**PC O-40:7**

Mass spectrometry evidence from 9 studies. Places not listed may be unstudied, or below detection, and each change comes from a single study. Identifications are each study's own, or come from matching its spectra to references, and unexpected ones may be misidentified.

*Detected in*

  heart (Mus musculus)	2 studies
  neuroblastoma PDX-derived organoid cells (Homo sapiens)	1 study
  blood plasma (Homo sapiens)	1 study
  esophageal squamous cell carcinoma cells (Homo sapiens)	1 study
  blood serum (Homo sapiens)	1 study
  gastrocnemius muscle (Mus musculus)	1 study
  spleen B cells (Mus musculus)	1 study
  ovary (Mytilus edulis)	1 study
  testis (Mytilus edulis)	1 study